**N-Acetyl-1-methylhistidine**

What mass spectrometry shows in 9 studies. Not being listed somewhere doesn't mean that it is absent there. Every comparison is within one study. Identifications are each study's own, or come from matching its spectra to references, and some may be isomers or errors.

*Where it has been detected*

blood plasma (Homo sapiens): 3 studies
blood serum (Mus musculus): 2 studies
feces (Homo sapiens): 1 study
urine (Homo sapiens): 1 study
blood plasma (Mus musculus): 1 study
epididymal white adipose tissue (Mus musculus): 1 study
liver (Mus musculus): 1 study
skeletal muscle (Mus musculus): 1 study
visceral white adipose tissue (Mus musculus): 1 study
cecal content (Rattus norvegicus): 1 study
blood serum (Rattus norvegicus): 1 study

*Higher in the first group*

transplant recipients without GVHD (day 90) vs healthy sibling donors, in human EDTA blood plasma from adults in HLA-identical sibling stem cell transplant pairs: 1.6x (n=30)
Roundup 50 mg/kg/day glyphosate equivalent (90 days) vs untreated, in blood serum of female Sprague-Dawley rats: 1.7x (n=10)

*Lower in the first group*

acute GvHD onset vs no GvHD, both after allogeneic stem cell transplant, in EDTA blood plasma of adults: 5.4x (n=12)
transplant recipients at acute GvHD onset vs healthy sibling donors, in EDTA blood plasma of adults: 4.5x (n=12)
high-fat diet vs standard diet, wild type, in liver of adult male C57BL/6J mice: 1.8x (n=5)
high-fat diet vs standard diet, NQO1 transgenic, in liver of adult male C57BL/6J mice: 1.8x (n=5)